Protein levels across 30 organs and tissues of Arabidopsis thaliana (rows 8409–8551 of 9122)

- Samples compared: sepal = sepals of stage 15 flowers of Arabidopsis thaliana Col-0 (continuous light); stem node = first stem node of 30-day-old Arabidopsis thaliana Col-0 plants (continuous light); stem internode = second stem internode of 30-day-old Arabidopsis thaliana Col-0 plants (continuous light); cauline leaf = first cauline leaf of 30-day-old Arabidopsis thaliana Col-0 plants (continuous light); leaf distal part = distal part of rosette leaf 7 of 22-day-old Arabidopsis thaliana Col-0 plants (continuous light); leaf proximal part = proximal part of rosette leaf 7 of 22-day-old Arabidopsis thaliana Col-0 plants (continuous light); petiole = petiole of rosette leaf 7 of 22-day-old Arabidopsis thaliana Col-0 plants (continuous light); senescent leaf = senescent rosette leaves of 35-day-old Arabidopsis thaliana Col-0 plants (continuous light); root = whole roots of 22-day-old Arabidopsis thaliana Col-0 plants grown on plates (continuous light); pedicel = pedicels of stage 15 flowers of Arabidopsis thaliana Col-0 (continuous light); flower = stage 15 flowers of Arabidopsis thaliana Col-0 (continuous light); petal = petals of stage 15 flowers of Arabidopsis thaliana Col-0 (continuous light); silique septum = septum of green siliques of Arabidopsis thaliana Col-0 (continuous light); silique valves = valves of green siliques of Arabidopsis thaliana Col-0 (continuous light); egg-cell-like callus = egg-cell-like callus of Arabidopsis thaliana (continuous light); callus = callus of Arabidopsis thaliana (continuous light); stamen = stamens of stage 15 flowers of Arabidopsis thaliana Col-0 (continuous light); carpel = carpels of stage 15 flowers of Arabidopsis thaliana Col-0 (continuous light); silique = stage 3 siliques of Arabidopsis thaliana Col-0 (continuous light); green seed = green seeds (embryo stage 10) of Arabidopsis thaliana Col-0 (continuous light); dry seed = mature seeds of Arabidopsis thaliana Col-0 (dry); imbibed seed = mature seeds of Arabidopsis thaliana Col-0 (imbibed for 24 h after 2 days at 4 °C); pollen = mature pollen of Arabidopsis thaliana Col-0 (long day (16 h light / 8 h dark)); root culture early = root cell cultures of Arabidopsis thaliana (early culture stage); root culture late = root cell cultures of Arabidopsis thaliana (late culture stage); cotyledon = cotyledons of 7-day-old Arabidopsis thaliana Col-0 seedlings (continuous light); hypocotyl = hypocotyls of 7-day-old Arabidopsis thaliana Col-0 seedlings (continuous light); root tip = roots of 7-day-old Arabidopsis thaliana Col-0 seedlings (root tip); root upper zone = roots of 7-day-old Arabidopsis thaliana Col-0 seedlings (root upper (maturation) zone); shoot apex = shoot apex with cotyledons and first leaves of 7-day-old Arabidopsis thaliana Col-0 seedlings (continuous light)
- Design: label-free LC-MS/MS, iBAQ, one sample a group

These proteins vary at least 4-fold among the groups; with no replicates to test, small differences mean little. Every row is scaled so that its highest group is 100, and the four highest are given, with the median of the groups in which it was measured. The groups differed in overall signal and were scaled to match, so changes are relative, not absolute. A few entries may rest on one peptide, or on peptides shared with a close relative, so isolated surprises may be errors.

At1g19860 (Zinc finger CCCH domain-containing protein 6): root tip (100), root culture late (72), root culture early (66), cotyledon (50), median of 30 (21); At2g11000 (Uncharacterized protein At2g11000): root culture early (100), root culture late (94), egg-cell-like callus (56), pollen (47), median of 30 (17); At1g64185 ((thale cress) hypothetical protein): silique (100), root upper zone (49), root culture early (38), carpel (35), median of 17 (11); SMG7 (Nonsense-mediated mRNA decay factor SMG7): leaf distal part (100), leaf proximal part (69), root culture late (62), root culture early (53), median of 30 (25); MES14 (Putative methylesterase 14, chloroplastic): cauline leaf (100), petal (86), shoot apex (72), leaf proximal part (56), median of 30 (36); CAMTA2 (Calmodulin-binding transcription activator 2): root culture early (100), root (61), petal (52), egg-cell-like callus (50), median of 30 (36); At5g57270 (Core-2/I-branching beta-1,6-N-acetylglucosaminyltransferase family protein): pollen (100), egg-cell-like callus (29), stem node (27), stamen (27), median of 29 (8); At1g78460 ((thale cress) hypothetical protein): pollen (100), senescent leaf (83), hypocotyl (30), cotyledon (26), median of 27 (7); At1g80120 (Protein LURP-one-related 5): pedicel (100), stamen (24), stem internode (19), stem node (19), median of 24 (2); CYP71A22 (Cytochrome P450 71A22): senescent leaf (100), cotyledon (93), leaf proximal part (78), cauline leaf (54), median of 28 (1); PDCB5 (PLASMODESMATA CALLOSE-BINDING PROTEIN 5): root culture late (100), root culture early (52), egg-cell-like callus (38), stem internode (25), median of 25 (12); At2g31820 (Ankyrin repeat family protein): senescent leaf (100), leaf proximal part (31), petiole (23), pedicel (11), median of 26 (5); PTL (Trihelix transcription factor PTL): silique septum (100), root (24), leaf proximal part (24), stamen (12), median of 24 (2); CBP60C (Calmodulin-binding protein 60 C): callus (100), root culture late (84), silique septum (75), senescent leaf (50), median of 30 (26); At4g26130 (AT4g26130/F20B18_240): silique (100), carpel (83), senescent leaf (74), root (74), median of 29 (43); At4g14145 (At4g14145): pollen (100), egg-cell-like callus (74), callus (41), dry seed (36), median of 30 (11); ABCG9 (ABC transporter G family member 9): pollen (100), stamen (18), dry seed (12), cotyledon (7), median of 29 (2); At2g19780 (Cell wall hydroxyproline-rich glycoprotein): cauline leaf (100), leaf distal part (89), leaf proximal part (72), silique (65), median of 28 (47); At1g07470 (Uncharacterized protein): carpel (100), root culture early (75), egg-cell-like callus (73), pedicel (71), median of 30 (40); CINV2 (Alkaline/neutral invertase CINV2): petal (100), carpel (97), silique (58), shoot apex (53), median of 30 (7); At1g10990 (At1g10990): callus (100), root culture early (35), root upper zone (31), root (19), median of 18 (8); SBT3.12 (Subtilisin-like protease SBT3.12): pollen (100), silique valves (26), stamen (21), petiole (9), median of 29 (4); At1g52470 (Alpha/beta-Hydrolases superfamily protein): egg-cell-like callus (100), silique (9), cotyledon (7), carpel (5), median of 14 (<1); PHT1-3 (Probable inorganic phosphate transporter 1-3): root tip (100), root upper zone (91), root (83), egg-cell-like callus (17), median of 11 (3); AT3G26780: root culture early (100), cotyledon (57), root (49), root tip (46), median of 30 (30); NDL2 (Protein NDL2): green seed (100), imbibed seed (66), senescent leaf (20), root upper zone (13), median of 6 (13); PCR8 (Protein PLANT CADMIUM RESISTANCE 8): root upper zone (100), root (76), senescent leaf (49), root tip (35), median of 16 (8); TRZ3 (tRNase Z TRZ3, mitochondrial): egg-cell-like callus (100), root culture early (82), root culture late (66), callus (53), median of 30 (15).
GSTL1 (Glutathione S-transferase L1): root upper zone (100), egg-cell-like callus (94), root (92), root culture late (87), median of 30 (18); At2g24830 (Zinc finger CCCH domain-containing protein 22): green seed (100), egg-cell-like callus (18), root culture early (15), root tip (10), median of 29 (4); SGR6 (Protein SHOOT GRAVITROPISM 6): dry seed (100), pedicel (96), imbibed seed (89), leaf proximal part (75), median of 30 (28); IJ (Protein Iojap, chloroplastic): cotyledon (100), shoot apex (59), leaf distal part (34), leaf proximal part (23), median of 28 (5); DRP5A (Dynamin-related protein 5A): root culture early (100), pedicel (20), root culture late (5), root upper zone (2), median of 20 (1); At5g55125 (Ribosomal protein L31): pedicel (100), carpel (69), silique (69), pollen (66), median of 28 (16); DMT1 (DNA (cytosine-5)-methyltransferase 1): root culture early (100), carpel (36), egg-cell-like callus (31), root tip (22), median of 30 (5); At1g27430 (GYF domain-containing protein): imbibed seed (100), dry seed (70), pollen (49), root tip (40), median of 30 (27); ARR18 (Two-component response regulator ARR18): imbibed seed (100), dry seed (66), green seed (30), petiole (4), median of 14 (1); MES17 (Methylesterase 17): stem internode (100), stem node (91), petiole (84), petal (69), median of 28 (23); At3g29170 ((thale cress) hypothetical protein): pollen (100), dry seed (73), green seed (43), callus (36), median of 30 (20); At4g02010 (AT4g02010/T10M13_2): senescent leaf (100), leaf distal part (46), cauline leaf (41), cotyledon (25), median of 30 (9); At3g49645 (FAD-binding protein): egg-cell-like callus (100), callus (53), cotyledon (22), silique (14), median of 26 (3); UGT84A4 (UDP-glycosyltransferase 84A4): cauline leaf (100), root (70), cotyledon (69), root tip (66), median of 24 (4); GPX3 (Probable glutathione peroxidase 3, mitochondrial): pollen (100), petiole (88), stem internode (80), stem node (76), median of 30 (62); At1g02160 (CHCH domain-containing protein): pollen (100), pedicel (50), silique (34), stamen (30), median of 24 (5); At1g70190 (F20P5.9 protein): root tip (100), callus (82), root culture early (74), root culture late (72), median of 30 (30); AT3G43120: pollen (100), stamen (2), flower (<1), petal (<1), median of 5 (<1); At4g28200 (Uncharacterized protein At4g28200): root culture early (100), root culture late (87), egg-cell-like callus (48), root tip (41), median of 30 (6); APY3 (Probable apyrase 3): root (100), root upper zone (47), callus (40), root tip (32), median of 22 (1); At1g17330 (HD/PDEase domain-containing protein): root culture early (100), egg-cell-like callus (65), root culture late (55), senescent leaf (35), median of 30 (22); PER19 (Peroxidase 19): callus (100), green seed (32), dry seed (31), cauline leaf (22), median of 28 (8); At5g01800 (Pulmonary surfactant-associated protein B): silique septum (100), stem internode (89), pedicel (86), stem node (80), median of 26 (14); At5g21950 (Alpha/beta-Hydrolases superfamily protein): sepal (100), silique (80), carpel (74), egg-cell-like callus (51), median of 25 (12); At1g04900 (Protein arginine methyltransferase NDUFAF7): pollen (100), egg-cell-like callus (56), callus (51), root culture late (47), median of 30 (25); At5g19850 (AB hydrolase-1 domain-containing protein): leaf proximal part (100), leaf distal part (62), cauline leaf (55), silique valves (43), median of 28 (12); PDV2 (Plastid division protein PDV2): green seed (100), dry seed (84), cotyledon (67), egg-cell-like callus (62), median of 30 (42); SCPL28 (Serine carboxypeptidase-like 28): root upper zone (100), root (69), root tip (63), pollen (39), median of 25 (1).
MSL9 (Mechanosensitive ion channel protein 9): root tip (100), root upper zone (64), root (44), callus (24), median of 17 (1); At1g56423 (Uncharacterized protein): dry seed (100), leaf distal part (93), stem node (91), sepal (85), median of 30 (57); OFUT2 (O-fucosyltransferase 2): pollen (100), stamen (27), green seed (24), imbibed seed (17), median of 29 (5); CYP63 (Peptidyl-prolyl cis-trans isomerase CYP63): root culture early (100), imbibed seed (66), callus (64), root culture late (61), median of 30 (26); ANN3 (Annexin D3): sepal (100), root tip (70), root (61), hypocotyl (58), median of 28 (20); At1g10280 (At1g10280): pollen (100), stamen (17), flower (5), silique (3), median of 24 (<1); AT5G41730: root culture early (100), pollen (15), silique septum (1), pedicel (1), median of 12 (<1); FATB (Palmitoyl-acyl carrier protein thioesterase, chloroplastic): petal (100), pollen (55), stamen (38), dry seed (37), median of 29 (16); CBP60E (Calmodulin-binding protein 60 E): sepal (100), imbibed seed (6), shoot apex (5), stem internode (5), median of 28 (2); XYL2 (Putative alpha-xylosidase 2): silique septum (100), petal (89), flower (29), green seed (12), median of 24 (2); At5g16060 (COX assembly mitochondrial protein): pollen (100), root culture early (85), callus (79), pedicel (73), median of 30 (29); At2g17033 (Pentatricopeptide repeat-containing protein At2g17033): pollen (100), shoot apex (59), cotyledon (38), leaf distal part (31), median of 29 (2); ASK9 (Shaggy-related protein kinase iota): silique valves (100), cotyledon (32), flower (23), senescent leaf (20), median of 27 (5); SCPL10 (Serine carboxypeptidase-like 10): senescent leaf (100), silique valves (73), silique (43), sepal (35), median of 25 (14); TFB2 (General transcription and DNA repair factor IIH subunit TFB2): pollen (100), root culture late (44), egg-cell-like callus (26), root culture early (20), median of 30 (6); RIC6 (CRIB domain-containing protein RIC6): pollen (100), stamen (12), silique valves (2), sepal (2), median of 8 (2); FAO4A (Long-chain-alcohol oxidase FAO4A): green seed (100), petal (21), hypocotyl (19), imbibed seed (18), median of 28 (1); At1g25375 (Metallo-hydrolase/oxidoreductase superfamily protein): green seed (100), callus (93), root culture late (83), pollen (77), median of 30 (40); At4g10955 (GDSL esterase/lipase At4g10955): silique (100), pedicel (100), carpel (42), dry seed (37), median of 30 (16); RGTB1 (Geranylgeranyl transferase type-2 subunit beta 1): root culture early (100), egg-cell-like callus (88), root culture late (79), cotyledon (63), median of 30 (37); PDAT2 (Putative phospholipid:diacylglycerol acyltransferase 2): silique septum (100), cauline leaf (72), cotyledon (66), shoot apex (36), median of 25 (7); At1g11303 (G-type lectin S-receptor-like serine/threonine-protein kinase At1g11303): cauline leaf (100), leaf proximal part (30), petiole (28), cotyledon (13), median of 15 (2); At4g38550 (Phospholipase-like protein (PEARLI 4) family protein): leaf distal part (100), leaf proximal part (95), cauline leaf (89), petiole (76), median of 30 (11); CID9 (Polyadenylate-binding protein-interacting protein 9): imbibed seed (100), green seed (70), dry seed (30), leaf proximal part (17), median of 28 (6); At4g22050 (Peptidase A1 domain-containing protein): carpel (100), flower (49), silique (29), green seed (20), median of 12 (2); At5g45020 (AT5g45020/K21C13_21): dry seed (100), stem node (94), stem internode (92), imbibed seed (84), median of 30 (37); ICR2 (Interactor of constitutive active ROPs 2, chloroplastic): silique (100), carpel (95), green seed (67), flower (47), median of 30 (23); At1g51890 (Probable LRR receptor-like protein kinase At1g51890): senescent leaf (100), root upper zone (23), root (13), imbibed seed (12), median of 22 (<1).
BG1 (Probable glucan endo-1,3-beta-glucosidase BG1): green seed (100), imbibed seed (36), dry seed (23), root upper zone (6), median of 17 (2); At3g07440 (Uncharacterized protein): pollen (100), senescent leaf (49), petiole (38), pedicel (33), median of 23 (12); At3g03010 (peptidyl-tRNA hydrolase): root culture early (100), root culture late (70), root upper zone (40), imbibed seed (40), median of 30 (23); At3g24065 (Plant self-incompatibility protein S1 family): carpel (100), silique (80), flower (16), silique septum (8), median of 11 (6); CAMTA3 (Calmodulin-binding transcription activator 3): root culture late (100), callus (93), cauline leaf (91), senescent leaf (82), median of 30 (41); KAS (3-oxoacyl-[acyl-carrier-protein] synthase, mitochondrial): senescent leaf (100), cauline leaf (85), leaf proximal part (81), cotyledon (58), median of 30 (38); At5g64180 (Tropomyosin): dry seed (100), imbibed seed (29), sepal (17), pedicel (17), median of 30 (8); At1g73940 ((thale cress) hypothetical protein): pedicel (100), carpel (88), root culture late (55), root tip (49), median of 28 (21); BHLH70 (Transcription factor bHLH70): cauline leaf (100), stem node (35), silique septum (11), hypocotyl (10), median of 15 (1); RID2 (18S rRNA (guanine-N(7))-methyltransferase RID2): root culture early (100), root tip (92), carpel (65), root upper zone (59), median of 30 (12); DUF2 (DUF724 domain-containing protein 2): pollen (100), senescent leaf (21), stamen (20), hypocotyl (13), median of 20 (<1); SCAMP1 (Secretory carrier-associated membrane protein 1): pollen (100), stamen (28), petal (13), sepal (10), median of 22 (4); At1g72480 (Uncharacterized protein At1g72480): green seed (100), pedicel (93), leaf proximal part (77), root culture early (77), median of 30 (46); AT5G38600: root culture late (100), root culture early (68), callus (58), carpel (46), median of 30 (27); At1g08570 (Thioredoxin-like 1-1, chloroplastic): imbibed seed (100), dry seed (86), root upper zone (40), cotyledon (32), median of 30 (12); At4g00872 (Plant invertase/pectin methylesterase inhibitor superfamily protein): green seed (100), dry seed (14), leaf proximal part (2), root tip (1), median of 5 (2); NTL9 (Protein NTM1-like 9): callus (100), egg-cell-like callus (91), root culture late (80), senescent leaf (70), median of 30 (44); TGD4 (Protein TRIGALACTOSYLDIACYLGLYCEROL 4, chloroplastic): senescent leaf (100), silique septum (98), silique valves (86), cauline leaf (80), median of 30 (38); HMA4 (Putative cadmium/zinc-transporting ATPase HMA4): stamen (100), cotyledon (83), pollen (46), root tip (42), median of 29 (4); At2g20020 (CRS2-associated factor 1, chloroplastic): shoot apex (100), cotyledon (55), leaf distal part (39), leaf proximal part (31), median of 29 (6); At2g36360 (AT2G36360 protein): imbibed seed (100), silique septum (76), dry seed (75), callus (69), median of 30 (43); UPL1 (E3 ubiquitin-protein ligase UPL1): egg-cell-like callus (100), green seed (51), pollen (50), imbibed seed (43), median of 30 (21); GSH3 (Probable glutamate dehydrogenase 3): senescent leaf (100), dry seed (92), hypocotyl (91), imbibed seed (75), median of 28 (4); At1g30240 (Uncharacterized protein At1g30240): root culture early (100), egg-cell-like callus (85), callus (74), root tip (52), median of 30 (12); At5g65685 (starch synthase): cotyledon (100), cauline leaf (76), leaf proximal part (56), shoot apex (55), median of 30 (20); MRE11 (Double-strand break repair protein MRE11): root culture early (100), root culture late (94), callus (85), egg-cell-like callus (62), median of 30 (13); AGD4 (ADP-ribosylation factor GTPase-activating protein AGD4): pollen (100), root tip (29), stem internode (26), petal (21), median of 30 (15); NPF7.1 (Protein NRT1/ PTR FAMILY 7.1): pollen (100), stamen (13), root tip (4), petiole (3), median of 15 (1).
CAF1-7 (Probable CCR4-associated factor 1 homolog 7): root culture early (100), egg-cell-like callus (90), root culture late (82), callus (64), median of 30 (27); At3g06770 (Pectin lyase-like superfamily protein): senescent leaf (100), silique valves (91), petiole (77), cotyledon (76), median of 27 (21); At1g15860 (Defective in cullin neddylation protein): pollen (100), root culture late (64), petal (59), silique septum (58), median of 30 (37); At5g16950 (Uncharacterized protein): egg-cell-like callus (100), root culture early (45), root culture late (44), silique (38), median of 30 (16); ndhL (NAD(P)H-quinone oxidoreductase subunit L, chloroplastic): cotyledon (100), shoot apex (42), cauline leaf (34), leaf distal part (28), median of 13 (9); At2g44730 (Alcohol dehydrogenase transcription factor Myb/SANT-like family protein): imbibed seed (100), egg-cell-like callus (95), green seed (78), root culture late (64), median of 30 (21); At4g32870 (At4g32870): root tip (100), green seed (72), root upper zone (58), root (51), median of 27 (7); At3g60910 (S-adenosyl-L-methionine-dependent methyltransferases superfamily protein): root culture early (100), cotyledon (89), cauline leaf (84), root upper zone (64), median of 30 (27); At5g01260 (Carbohydrate-binding-like fold): cauline leaf (100), cotyledon (82), silique valves (62), senescent leaf (60), median of 28 (25); INT1 (Inositol transporter 1): silique valves (100), stem node (70), stamen (61), cauline leaf (58), median of 30 (21); At3g15610 (Serine-threonine kinase receptor-associated protein): pollen (100), stem node (97), root upper zone (94), stem internode (89), median of 30 (56); At1g56680 (chitinase): root tip (100), root (74), root upper zone (65), callus (48), median of 22 (3); TOPP6 (Serine/threonine-protein phosphatase PP1 isozyme 6): root culture early (100), egg-cell-like callus (53), root tip (35), root culture late (32), median of 30 (11); At4g16770 (AT4G16770 protein): dry seed (100), imbibed seed (73), stem node (71), petiole (67), median of 28 (18); DIR23 (Dirigent protein 23): green seed (100), root upper zone (83), root (59), root tip (29), median of 21 (4); SPPL1 (Signal peptide peptidase-like 1): pollen (100), root culture early (95), egg-cell-like callus (86), carpel (73), median of 29 (27); At5g15270 (RNA-binding KH domain-containing protein): root culture late (100), callus (81), egg-cell-like callus (80), root upper zone (80), median of 30 (38); OEP21A (Outer envelope pore protein 21A, chloroplastic): cotyledon (100), cauline leaf (91), leaf proximal part (90), leaf distal part (84), median of 30 (32); At5g28910 (Alpha-(1,6)-fucosyltransferase): senescent leaf (100), egg-cell-like callus (55), stem node (32), root culture early (24), median of 17 (<1); NF-YC11: silique septum (100), egg-cell-like callus (84), petal (81), callus (78), median of 30 (52); ORP3A (Oxysterol-binding protein-related protein 3A): pollen (100), green seed (33), egg-cell-like callus (22), dry seed (21), median of 29 (11); DDM1 (ATP-dependent DNA helicase DDM1): root culture early (100), root culture late (33), carpel (32), egg-cell-like callus (32), median of 27 (2); WAKL17 (Wall-associated receptor kinase-like 17): imbibed seed (100), root upper zone (15), root (12), callus (9), median of 27 (<1); AT3G52660: root culture early (100), root culture late (96), egg-cell-like callus (94), carpel (90), median of 30 (44); GID1B (Gibberellin receptor GID1B): pollen (100), cotyledon (17), egg-cell-like callus (12), callus (11), median of 20 (3); ZW10 (Centromere/kinetochore protein zw10 homolog): pollen (100), dry seed (50), stamen (44), imbibed seed (43), median of 30 (26); PRN1 (Pirin-1): root culture early (100), root (71), root upper zone (52), root culture late (34), median of 23 (3); At1g48210 (Protein kinase superfamily protein): leaf proximal part (100), silique valves (78), cauline leaf (77), leaf distal part (69), median of 30 (32).
At5g39880 (Transmembrane protein): root upper zone (100), stem internode (42), stamen (33), carpel (18), median of 22 (5); AT5G57960: leaf proximal part (100), cotyledon (86), leaf distal part (84), shoot apex (72), median of 30 (8); At3g21100 (RNA-binding (RRM/RBD/RNP motifs) family protein): root culture early (100), egg-cell-like callus (37), root culture late (35), green seed (18), median of 30 (5).